## Tomato rhizosphere soil metabolites after Ralstonia solanacearum inoculation at 35 °C (negative-ion LC-MS)

Tomato plants were kept at a high temperature of 35 °C, with or without inoculation with Ralstonia solanacearum. This root-invading bacterium causes bacterial wilt, a disease that is more severe in warm conditions. Soil clinging within about 2 mm of the roots was brushed off and analysed by untargeted LC-MS in negative ion mode. It captures root exudates together with bacterial and fungal metabolites.

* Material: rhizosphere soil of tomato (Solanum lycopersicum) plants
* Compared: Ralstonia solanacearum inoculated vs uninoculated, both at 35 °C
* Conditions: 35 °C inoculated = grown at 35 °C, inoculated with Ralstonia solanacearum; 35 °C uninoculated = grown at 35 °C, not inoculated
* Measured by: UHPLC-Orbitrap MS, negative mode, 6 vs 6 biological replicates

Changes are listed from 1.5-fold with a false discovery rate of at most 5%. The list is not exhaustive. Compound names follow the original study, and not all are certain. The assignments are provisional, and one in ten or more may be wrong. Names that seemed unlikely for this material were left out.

Of 34 compounds compared, 9 were higher and 1 lower in “35 °C inoculated” than in “35 °C uninoculated”.

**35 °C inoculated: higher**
12-OPDA: 4×; Adenine: 3.9×; Palmitoleic acid: 2.5×; Heptadecanoic acid: 2.2×; Inosine: 2.1×; 9,12,13-TriHOME: 1.9×; Uridine: 1.6×; Pyroglutamic acid: 1.5×; Myristic acid: 1.5×.

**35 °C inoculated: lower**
Sucrose: 2×.

Under heat, inoculation raises the jasmonate precursor 12-OPDA, the oxylipin 9,12,13-TriHOME, and nucleoside-related compounds such as adenine, inosine and uridine. Several free fatty acids also rise, including palmitoleic, heptadecanoic and myristic acid. Sucrose falls. The pathogen grows in this soil and diseased roots release cell contents, so the source of each compound is uncertain, and names come from library matching.